== Metabolites in serum of male C57BL/6J mice fed a control diet for 9 weeks ==

Serum was collected from fasted male C57BL/6J mice that ate a control diet for nine weeks. They were the lean reference group in a study of diet-induced obesity. Metabolites were profiled by untargeted reverse-phase liquid chromatography–mass spectrometry in negative ion mode, with names assigned by database matching.

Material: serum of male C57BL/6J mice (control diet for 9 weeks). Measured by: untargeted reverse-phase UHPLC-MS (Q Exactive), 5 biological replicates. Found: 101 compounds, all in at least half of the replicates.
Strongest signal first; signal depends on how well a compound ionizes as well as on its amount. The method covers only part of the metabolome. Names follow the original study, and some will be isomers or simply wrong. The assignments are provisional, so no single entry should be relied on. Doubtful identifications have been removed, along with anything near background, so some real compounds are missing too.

- PE P-18:0/18:1
- Glucose
- LPC 16:1
- PE P-16:0/22:6
- Malonic acid
- 3-Methyl-2-oxovaleric acid
- 3-Hydroxy-3-methylglutaric acid
- Phenylpyruvic acid
- PC O-16:0_22:6
- Tetradecanedioic acid
- Isovalerylglycine
- Thymidine
- Genistein
- Xanthurenic acid
- Daidzein 7-O-glucuronide
- Glutamic acid
- PI 18:0_18:2
- Threonic acid
- N-Acetylaspartic acid
- Cholic acid
- PC 18:0_22:6
- Phenylacetylglutamine
- Adrenic acid
- Threonine
- Uric acid
- LPE P-18:0
- Leu-Val
- LPC 20:3
- LPC 18:3
- LPC 22:5
- Hyocholic acid
- gamma-Glu-Gly
- Indolelactic acid
- PE 16:0_20:4
- Riboflavin
- Allantoin
- LPE 22:6
- Glutamine
- Cysteine-glutathione disulfide
- Indoxyl glucuronide
- Hydroxyphenyllactic acid
- Hyodeoxycholic acid
- Suberic acid
- Pantothenic acid
- SM 34:2;O2
- Butyrylglycine
- Hippuric acid
- Equol 4'-O-glucuronide
- Malic acid
- PE 16:0_22:6
- 2-Oxoglutaric acid
- Phenyllactic acid
- Gluconic acid
- Ala-Phe
- Cer 18:1;O2/18:0
- FA 22:5
- Glutathione disulfide
- Hexadecanedioic acid
- Glu-Ile
- PC 16:0_18:2
- LPE 18:2
- N-Acetylneuraminic acid
- Glycolic acid
- Glu-Leu
- LPC 20:4
- Tyrosine
- Indole-3-acetic acid
- Phenylalanine
- Glycerol 3-phosphate
- N-Glycolylneuraminic acid
- SM 18:1;O2/14:0
- p-Cresol sulfate
- Glu-Val
- LPE 16:0
- Indoxyl sulfate
- Deoxyuridine
- Tryptophan
- LPE 18:1
- PC 16:0_20:4
- Creatine
- Phenylacetylglycine
- gamma-Glu-Phe
- Val-Phe
- Sebacic acid
- 5-Hydroxyindoleacetic acid
- Docosahexaenoic acid
- LPE 22:5
- LPC O-18:0
- 4-Ethylphenyl sulfate
- Glutaric acid
- Glycocholic acid
- Citrulline
- Pseudouridine
- Methylmalonic acid
- LPC 18:2
- Gly-Leu
- Succinic acid
- Pimelic acid
- 4-Pyridoxic acid
- EPA
- Citric acid

Plasmalogen phosphatidylethanolamines, glucose and lysophosphatidylcholines lead the list, as expected for serum lipoproteins and circulating sugar. Isoflavone-derived compounds, including genistein, a daidzein glucuronide and an equol glucuronide, were detected and most likely come from plant material in the feed and its gut microbial metabolism. Ranks reflect ionization intensity and do not reflect absolute concentration.